Title: SM with a 16:0 acyl chain

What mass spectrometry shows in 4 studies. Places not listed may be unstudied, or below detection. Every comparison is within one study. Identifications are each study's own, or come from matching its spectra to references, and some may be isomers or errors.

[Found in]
• monocytes (Homo sapiens)  1 study
• blood plasma (Homo sapiens)  1 study
• liver (Mus musculus)  1 study
• blood serum (Sus scrofa)  1 study